Title: Dimethylarginine

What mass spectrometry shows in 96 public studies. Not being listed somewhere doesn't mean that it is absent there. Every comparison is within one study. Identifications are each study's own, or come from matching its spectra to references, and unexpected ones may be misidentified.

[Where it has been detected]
* blood plasma (Homo sapiens)  6 studies
* blood serum (Homo sapiens)  5 studies
* urine (Homo sapiens)  5 studies
* liver (Mus musculus)  5 studies
* feces (Mus musculus)  4 studies
* blood serum (Mus musculus)  3 studies
* colon contents (Mus musculus)  3 studies
* blood plasma (Mus musculus)  3 studies
* blood serum (Ovis aries)  3 studies
* blood serum (Sus scrofa)  3 studies
* blood (Homo sapiens)  2 studies
* HepG2 cells (Homo sapiens)  2 studies
* heart (Mus musculus)  2 studies
* skin (Anas platyrhynchos)  1 study
* rumen epithelium (Bos taurus)  1 study
* young adult (Caenorhabditis elegans)  1 study
* blood plasma (Capra hircus)  1 study
* blood serum (Capra hircus)  1 study
* CHO cells (Cricetulus griseus)  1 study
* cecal contents (Gallus gallus)  1 study
* blood plasma (Gallus gallus)  1 study
* blood plasma (Gallus gallus with Mycoplasma synoviae)  1 study
* jejunal contents (Gallus gallus)  1 study
* liver (Gallus gallus)  1 study
* HAP1 cells (Homo sapiens)  1 study
* NCI-H28 cells (Homo sapiens)  1 study
* THLE-2 cells (Homo sapiens)  1 study
* feces (Homo sapiens)  1 study
* podocytes (Homo sapiens)  1 study
* AGS cells (Homo sapiens with Helicobacter pylori)  1 study
* AGS cells (Homo sapiens with Helicobacter pylori with Latilactobacillus sakei)  1 study
* AGS cells (Homo sapiens)  1 study
* corneal epithelial cells (Homo sapiens)  1 study
* corneal epithelial cells (Homo sapiens with Panax notoginseng)  1 study
* A2780/DDP cells (Homo sapiens)  1 study
* U2OS cells (Homo sapiens)  1 study
* H9 embryonic stem cells (Homo sapiens)  1 study
* ascending aorta (Homo sapiens)  1 study
* colorectum (Homo sapiens)  1 study
* THP-1 cells (Homo sapiens)  1 study
* anterior insular cortex (Macaca fascicularis)  1 study
* parietal cortex (Macaca fascicularis)  1 study
* primary visual cortex (Macaca fascicularis)  1 study
* B16 cells (Mus musculus)  1 study
* heart left ventricle (Mus musculus)  1 study
* RAW264.7 cells (Mus musculus)  1 study
* hepatocellular carcinoma (Mus musculus)  1 study
* KPC cells (Mus musculus)  1 study
* colon (Mus musculus)  1 study
* intestinal contents (Mus musculus)  1 study
* liver tumor (Mus musculus)  1 study
* colorectal tumor (Mus musculus)  1 study
* liver (Oncorhynchus mykiss)  1 study
* longissimus dorsi muscle (Oryctolagus cuniculus)  1 study
* longissimus dorsi muscle (Ovis aries)  1 study
* blood serum (Rattus norvegicus)  1 study
* esophagus (Rattus norvegicus)  1 study
* lung (Rattus norvegicus)  1 study
* kidney (Rattus norvegicus)  1 study
* blood plasma (Rattus norvegicus)  1 study
* feces (Rhinolophus ferrumequinum)  1 study
* cultured cells (Schizosaccharomyces pombe)  1 study
* cecal content (Sus scrofa)  1 study
* endometrium (Sus scrofa)  1 study
* jejunum (Sus scrofa)  1 study
* ileum (Sus scrofa)  1 study

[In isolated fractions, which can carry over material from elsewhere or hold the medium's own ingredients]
* PANC-1 cells, culture medium (Homo sapiens)  1 study
* urine, extracellular vesicles (Homo sapiens)  1 study
* gastric cancer organoids, culture medium (Homo sapiens)  1 study
* HepG2 cells, culture medium (Homo sapiens)  1 study

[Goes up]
* mouse B16 melanoma cells | DFMO vs untreated | 1.6x (n=7)
* Schizosaccharomyces pombe 972 h- cells grown in EMM2 minimal medium | 0.02% glucose (starvation) vs 2% glucose | 2.7x (n=3)
* Schizosaccharomyces pombe 972 h- cells grown in EMM2 minimal medium | 0.03% glucose vs 2% glucose | 3x (n=3)
* Schizosaccharomyces pombe 972 h- cells grown in EMM2 minimal medium | 0.04% glucose vs 2% glucose | 3.2x (n=3)
* Schizosaccharomyces pombe 972 h- cells grown in EMM2 minimal medium | 0.08% glucose vs 2% glucose | 1.5x (n=3)
* culture medium of human HepG2 cells | 72 h vs 0 h of medium conditioning by cells | 2.9x (n=3, technical repeats)

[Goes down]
* cisplatin-resistant human A2780/DDP ovarian cancer cells | cisplatin (10 µM, 24 h) vs control | 1.8x (n=3)
* feces of mice | ketogenic diet vs control purified diet | 3.2x (n=5)